# N-Acetylgalactosamine

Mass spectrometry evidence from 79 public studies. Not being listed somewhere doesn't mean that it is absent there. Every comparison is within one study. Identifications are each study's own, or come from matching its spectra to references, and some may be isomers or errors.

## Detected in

  feces (Mus musculus)	16 studies
  feces (Homo sapiens)	6 studies
  colon contents (Mus musculus)	5 studies
  liver (Mus musculus)	5 studies
  urine (Homo sapiens)	4 studies
  cecal contents (Gallus gallus)	3 studies
  cecal contents (Mus musculus)	3 studies
  saliva (Homo sapiens)	2 studies
  intestinal contents (Mus musculus)	2 studies
  jejunal contents (Anas platyrhynchos)	1 study
  feces (Andrias davidianus)	1 study
  abdomen (Apis mellifera)	1 study
  jejunum (Bos grunniens)	1 study
  jejunum (Bos grunniens with Escherichia coli)	1 study
  jejunum (Bos grunniens with Escherichia coli with Pediococcus pentosaceus)	1 study
  rumen fluid (Bos taurus)	1 study
  colostrum (Bos taurus)	1 study
  ovary (Capra hircus)	1 study
  vaginal secretion (Homo sapiens)	1 study
  HK-2 cells (Homo sapiens)	1 study
  blood plasma (Homo sapiens)	1 study
  breast milk (Homo sapiens)	1 study
  uterine fluid (Homo sapiens)	1 study
  colon (Mus musculus)	1 study
  oral squamous cell carcinoma (Mus musculus)	1 study
  feces (Mus musculus with Rhizopus microsporus)	1 study
  blood serum (Mus musculus)	1 study
  kidney (Mus musculus)	1 study
  rumen fluid (Ovis aries)	1 study
  colonic contents (Ovis aries)	1 study
  rumen contents (Ovis aries)	1 study
  feces (Panthera tigris altaica)	1 study
  intestinal contents (Rattus norvegicus)	1 study
  feces (Rhinolophus ferrumequinum)	1 study
  midgut (Sesamia inferens)	1 study
  intestinal contents (Siniperca chuatsi)	1 study
  cultured cells (Streptomyces virginiae)	1 study
  feces (Sus scrofa)	1 study
  milk (Sus scrofa)	1 study
  jejunal contents (Sus scrofa)	1 study
  pupa (Telenomus remus)	1 study
  feces (Trachemys scripta elegans)	1 study
  semen (Tursiops truncatus)	1 study
  seminal plasma (Tursiops truncatus)	1 study

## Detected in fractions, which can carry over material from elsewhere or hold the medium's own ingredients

  gastric cancer organoids, culture medium (Homo sapiens)	1 study

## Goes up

  1% mucin in drinking water (1 month) vs normal water — feces of male C57BL/6N mice — 1.6× (n=5)
  pseudorabies virus infection (2 dpi) vs uninfected — feces of mice — 3.8× (n=4)
  fecal microbiota transplantation vs none after antibiotics, both PRV-infected (2 dpi) — feces of mice — 5.5× (n=4)
  early-stage lung adenocarcinoma tumour vs paired normal adjacent tissue — resected lung tissue from patients with early-stage lung adenocarcinoma — 1.9× (n=65)
  2 months old vs newborn — ovaries of female Jining Gray goats — 1.7× (n=5)

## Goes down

  non-absorbable antibiotics vs saline, both after total lung irradiation — feces of mice — 3.5× (n=6)
  antibiotic treatment vs none, both PRV-infected (2 dpi) — feces of mice — 21× (n=4)